Human plasma metabolites 60 min after 50 g whey protein versus a water drink in women with prediabetes (HILIC LC-MS, negative mode)

Overweight women with prediabetes took part in a crossover trial. On separate mornings, after fasting, each drank either 50 g of cow's milk whey protein isolate or plain water. Plasma taken 60 min after each drink was compared. Whey protein is rich in essential and branched-chain amino acids, especially leucine, and it stimulates insulin secretion.

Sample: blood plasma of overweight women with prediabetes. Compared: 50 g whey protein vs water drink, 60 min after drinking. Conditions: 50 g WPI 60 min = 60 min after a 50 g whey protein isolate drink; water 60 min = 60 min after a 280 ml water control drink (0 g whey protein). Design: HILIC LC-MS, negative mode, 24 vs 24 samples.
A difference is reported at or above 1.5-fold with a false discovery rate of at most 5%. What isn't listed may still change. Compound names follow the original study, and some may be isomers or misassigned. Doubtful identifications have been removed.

Of 22 compounds compared, 8 were higher and none lower in “50 g WPI 60 min” than in “water 60 min”.

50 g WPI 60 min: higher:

| Metabolite | Fold change |
| --- | --- |
| Leucine | 5.6× |
| Methionine sulfoxide | 3.1× |
| Methionine | 2.9× |
| Tryptophan | 2.9× |
| Tyrosine | 2.7× |
| Phenylalanine | 2× |
| Asparagine | 1.9× |
| Glutamic acid | 1.8× |

All of the listed compounds rose after whey, and half are essential amino acids; leucine shows the largest increase. Methionine sulfoxide rises together with methionine, which fits its origin from the ingested methionine.